**N-Feruloyloctopamine**

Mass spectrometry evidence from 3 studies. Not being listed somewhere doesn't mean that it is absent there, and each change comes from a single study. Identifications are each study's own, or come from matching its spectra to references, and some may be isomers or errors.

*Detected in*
- bud (Lycium barbarum) | 1 study
- leaf (Nicotiana tabacum) | 1 study
- leaf (Solanum tuberosum) | 1 study